**Compounds tentatively identified in Tetracera poggei leaf extracts by UPLC-QTOF-MS**

Tetracera poggei is a little-studied Central African climber of the Dilleniaceae whose leaves are used in traditional medicine for infectious diseases. Mature leaves were oven-dried and ground, then extracted either by boiling in water or by cold soaking in dichloromethane–methanol. The extracts were profiled by reverse-phase liquid chromatography with negative-mode electrospray mass spectrometry. Compounds were named tentatively from accurate mass and fragmentation patterns matched against databases, not against authentic standards.

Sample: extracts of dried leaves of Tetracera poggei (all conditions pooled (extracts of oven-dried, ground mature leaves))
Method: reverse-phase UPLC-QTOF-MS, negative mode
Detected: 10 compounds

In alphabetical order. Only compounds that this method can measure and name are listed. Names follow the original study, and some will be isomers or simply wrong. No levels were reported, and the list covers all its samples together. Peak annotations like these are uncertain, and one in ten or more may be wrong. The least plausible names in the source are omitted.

Betulinic acid
Catechin gallate
Epicatechin 3-O-(3-O-methylgallate)
Epigallocatechin gallate
Gallic acid
Isorhamnetin or isomer
Methyl 6-O-galloyl-beta-D-glucopyranoside
Quercitrin
Rhamnetin or isomer
SQMG 16:0

Most of the names are phenolics: gallic acid, galloylated catechins such as epigallocatechin gallate and catechin gallate, a galloyl glucoside, and flavonols including quercitrin and methylated quercetin derivatives. Betulinic acid is a pentacyclic triterpene, and SQMG 16:0 is a sulfoquinovosyl monoacylglycerol related to the sulfolipids of chloroplast membranes. Entries marked 'or isomer' could not be told apart from closely related flavonol methyl ethers by mass alone.